TG 20:2_32:0

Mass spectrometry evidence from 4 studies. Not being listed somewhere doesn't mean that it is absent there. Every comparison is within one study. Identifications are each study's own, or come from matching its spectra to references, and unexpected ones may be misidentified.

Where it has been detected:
blood serum (Homo sapiens) | 1 study
blood plasma (Homo sapiens) | 1 study
breast cancer cell lines (Homo sapiens) | 1 study
EO771 cells (Mus musculus) | 1 study

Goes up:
6 months after COVID-19 hospitalization vs healthy controls, in EDTA blood plasma of adults: 1.7× (n=28)